== TG 18:1_38:4 ==

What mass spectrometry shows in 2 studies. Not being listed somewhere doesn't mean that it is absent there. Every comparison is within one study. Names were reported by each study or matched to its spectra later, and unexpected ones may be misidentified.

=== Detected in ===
* breast cancer cell lines (Homo sapiens) — 1 study
* EO771 cells (Mus musculus) — 1 study

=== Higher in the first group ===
* mouse EO771 breast cancer cells | palmitoleic acid (5 µM, 2 days) vs DMSO | 2.8× (n=3)